## Prostaglandin E2

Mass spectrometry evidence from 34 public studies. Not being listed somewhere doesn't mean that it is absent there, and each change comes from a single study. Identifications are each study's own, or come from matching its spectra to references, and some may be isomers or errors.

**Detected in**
* colon (Mus musculus) | 3 studies
* seminal plasma (Homo sapiens) | 2 studies
* brain (Mus musculus) | 2 studies
* ovary (Capra hircus) | 1 study
* HD11 cells (Gallus gallus) | 1 study
* colostrum (Homo sapiens) | 1 study
* corneal epithelial cells (Homo sapiens) | 1 study
* corneal epithelial cells (Homo sapiens with Panax notoginseng) | 1 study
* patient-derived xenograft tumor (Homo sapiens with Mus musculus) | 1 study
* semen (Homo sapiens) | 1 study
* MDA-MB-231 cells (Homo sapiens) | 1 study
* glioblastoma xenograft (Homo sapiens with Mus musculus) | 1 study
* colorectum (Homo sapiens) | 1 study
* pancreas (Homo sapiens) | 1 study
* colon (Macaca fascicularis) | 1 study
* chondrocytes (Mus musculus) | 1 study
* lung (Mus musculus with Aspergillus fumigatus) | 1 study
* EO771 cells (Mus musculus) | 1 study
* hepatocellular carcinoma (Mus musculus) | 1 study
* skin wound (Mus musculus) | 1 study
* skin (Mus musculus) | 1 study
* lung (Mus musculus) | 1 study
* microglia (Mus musculus) | 1 study
* bronchoalveolar lavage fluid (Mus musculus) | 1 study
* prostate (Mus musculus) | 1 study
* placenta (Mus musculus) | 1 study
* bronchoalveolar lavage fluid (Mus musculus with Influenza A virus) | 1 study
* cerebral cortex (Mus musculus) | 1 study
* embryonic fibroblasts (Mus musculus) | 1 study
* macrophages (Mus musculus) | 1 study
* striatum (Mus musculus) | 1 study
* placenta (Sus scrofa) | 1 study

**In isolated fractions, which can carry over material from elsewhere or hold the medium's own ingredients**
* PANC-1 cells, culture medium (Homo sapiens) | 1 study
* VK2/E6E7 cells, culture medium (Homo sapiens with Gardnerella vaginalis) | 1 study

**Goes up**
* bronchoalveolar lavage fluid of C57BL/6 mice | influenza X31 infection (day 3) vs mock | 4.8× (n=10)
* bronchoalveolar lavage fluid of C57BL/6 mice | influenza PR8 infection, 200 PFU (day 3) vs mock | 5.7× (n=10)
* bronchoalveolar lavage fluid of C57BL/6 mice | influenza PR8 infection, 200 PFU (day 7) vs mock | 1.7× (n=10)
* bronchoalveolar lavage fluid of C57BL/6 mice | influenza PR8 infection (6 days) vs mock (PBS, 19 days) | 6.4× (n=4)
* bronchoalveolar lavage fluid of C57BL/6 mice | influenza PR8 infection (9 days) vs mock (PBS, 19 days) | 8× (n=4)
* bronchoalveolar lavage fluid of C57BL/6 mice | influenza PR8 infection (11 days) vs mock (PBS, 19 days) | 7.7× (n=4)
* bronchoalveolar lavage fluid of C57BL/6 mice | influenza PR8 infection (13 days) vs mock (PBS, 19 days) | 4.1× (n=3)
* bronchoalveolar lavage fluid of C57BL/6 mice | influenza PR8 infection (day 3) vs PBS mock | 3.7× (n=5)
* bronchoalveolar lavage fluid of C57BL/6 mice | influenza PR8 infection (day 6) vs PBS mock | 2× (n=5)
* bronchoalveolar lavage fluid of C57BL/6 mice | influenza X31 day 3 vs mock (PBS, day 13) | 7.5× (n=4)
* bronchoalveolar lavage fluid of C57BL/6 mice | influenza X31 day 5 vs mock (PBS, day 13) | 3.2× (n=4)
* bronchoalveolar lavage fluid of C57BL/6 mice | influenza X31 day 7 vs mock (PBS, day 13) | 1.9× (n=4)
* bronchoalveolar lavage fluid of C57BL/6 mice | influenza PR8 day 6 vs mock (PBS, day 13) | 2.4× (n=4)

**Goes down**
* bronchoalveolar lavage fluid of C57BL/6 mice | influenza PR8 infection (day 11) vs PBS mock (day 11) | 2.1× (n=5)
* immortalized mouse embryonic fibroblasts (Pkm2 floxed, Cre-ER) | Pkm2 knockout (4-hydroxytamoxifen-induced Cre-ER) vs wild type | 1.6× (n=4)
* dorsolateral prostate lobes of 24-week-old FVB mice | Hi-MYC vs wild type, both on control diet | 4.1× (n=6)
* dorsolateral prostate lobes of 24-week-old FVB mice | Hi-MYC vs wild type, both on high-fat diet | 3.9× (n=6)